Positive-mode metabolite changes in Mesotaenium endlicherianum 6 h after the start of a 3 h UV-B exposure

Mesotaenium endlicherianum, a unicellular zygnematophyte, was exposed on solid medium to UV-B peaking at 311 nm for 3 h. It was sampled 6 h after exposure began and compared with cells under visible light only at the same time. Freeze-dried material was extracted in 70% methanol and analysed by reversed-phase LC-QTOF, with results normalized to dry weight.

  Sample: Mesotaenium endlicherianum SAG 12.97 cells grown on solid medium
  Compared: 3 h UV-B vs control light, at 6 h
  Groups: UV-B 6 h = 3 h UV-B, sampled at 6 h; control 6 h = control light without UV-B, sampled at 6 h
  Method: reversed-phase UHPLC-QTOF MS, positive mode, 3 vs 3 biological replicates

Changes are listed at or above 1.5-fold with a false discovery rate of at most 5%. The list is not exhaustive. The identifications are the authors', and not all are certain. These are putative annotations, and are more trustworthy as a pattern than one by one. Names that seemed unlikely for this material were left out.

Of 27 compounds compared, 12 were higher and 4 lower in “UV-B 6 h” than in “control 6 h”.

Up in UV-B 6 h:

| name | fold change |
| --- | --- |
| Leucine | 6× |
| Valine | 4× |
| Tryptophan | 3.6× |
| Phenylalanine | 3.5× |
| Uracil | 3.3× |
| 5'-Methylthioadenosine | 2.9× |
| Guanosine | 2.4× |
| Choline | 2.4× |
| Glycerophosphocholine | 2.3× |
| Proline | 2.2× |
| Methionine | 1.9× |
| Adenosine | 1.5× |

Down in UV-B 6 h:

| compound | fold change |
| --- | --- |
| Serine | 2.5× |
| Arginine | 2.1× |
| S-Adenosylhomocysteine | 1.6× |
| Glutamic acid | 1.5× |

Leucine increases 6.0-fold, followed by valine, tryptophan and phenylalanine. Serine, arginine, S-adenosylhomocysteine and glutamic acid are lower than in the controls.